# Metabolites in the culture medium of human ECT1/E6E7 ectocervical cells after 30 h

Human ECT1/E6E7 cells are ectocervical epithelial cells immortalized with the HPV16 E6 and E7 oncogenes and are used as a model of precancerous cervical lesions. The cells were grown alone for 30 h in DMEM with 10% fetal bovine serum and no antibiotics, and the culture supernatant was profiled by untargeted reverse-phase LC-MS in positive ion mode. These cells serve as the host-only reference for a co-culture with the bacterium Acinetobacter lwoffii.

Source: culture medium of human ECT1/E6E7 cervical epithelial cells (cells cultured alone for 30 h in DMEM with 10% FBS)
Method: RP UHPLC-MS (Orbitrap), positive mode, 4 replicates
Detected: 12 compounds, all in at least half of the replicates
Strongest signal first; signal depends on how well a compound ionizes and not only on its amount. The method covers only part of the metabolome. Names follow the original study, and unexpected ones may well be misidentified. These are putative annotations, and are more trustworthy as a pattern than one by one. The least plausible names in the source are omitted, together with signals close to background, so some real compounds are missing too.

Isoleucine
Tryptophan
Methionine
Histidine
Folic acid
Pyridoxamine
Nicotinamide
Sphinganine
LPC 16:0
CAR 4:0
LPC 18:1
Spermidine

The most intense features are DMEM ingredients: essential amino acids, folic acid and nicotinamide, so the list largely reflects the medium rather than what the cells release. Isoleucine and leucine have the same mass, so the isoleucine signal may include leucine. Lysophosphatidylcholines and sphinganine probably come partly from the serum.